== CAR 6:1 ==

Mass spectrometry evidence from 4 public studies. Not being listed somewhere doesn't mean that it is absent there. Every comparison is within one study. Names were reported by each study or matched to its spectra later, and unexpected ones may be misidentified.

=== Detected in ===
blood plasma (Homo sapiens)  1 study
urine (Homo sapiens)  1 study
blood serum (Homo sapiens)  1 study
blood plasma (Rattus norvegicus)  1 study